**Hippocampal metabolites in aged mice given the TrkB inhibitor K252a with human umbilical cord MSCs before laparotomy, negative-ion mode**

Aged male C57BL/6 mice received human umbilical cord-derived mesenchymal stem cells intravenously and underwent laparotomy under isoflurane anesthesia, a model of perioperative neurocognitive disorder. One group was also given K252a intraperitoneally before surgery. K252a is an alkaloid kinase inhibitor that blocks TrkB, the receptor for brain-derived neurotrophic factor. Hippocampi were collected 15 days after surgery and profiled by untargeted reverse-phase liquid chromatography-mass spectrometry in negative-ion mode.

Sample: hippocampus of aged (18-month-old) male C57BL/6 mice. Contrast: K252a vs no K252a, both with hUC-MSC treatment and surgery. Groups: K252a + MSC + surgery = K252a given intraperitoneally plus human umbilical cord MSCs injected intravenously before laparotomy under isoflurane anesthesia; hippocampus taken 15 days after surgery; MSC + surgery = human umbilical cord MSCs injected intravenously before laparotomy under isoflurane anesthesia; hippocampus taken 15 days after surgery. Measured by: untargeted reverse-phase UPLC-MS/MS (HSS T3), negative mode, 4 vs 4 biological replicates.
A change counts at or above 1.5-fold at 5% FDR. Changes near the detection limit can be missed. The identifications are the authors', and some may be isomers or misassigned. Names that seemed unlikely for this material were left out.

Of 56 compounds tested, none was higher and 1 lower in “K252a + MSC + surgery” than in “MSC + surgery”.

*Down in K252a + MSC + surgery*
Xanthine: 1.5×

Blocking TrkB changed few metabolites in this panel. Xanthine, an intermediate of purine breakdown, was lower with K252a. A single modest change from an untargeted survey should not be read as evidence for a specific pathway.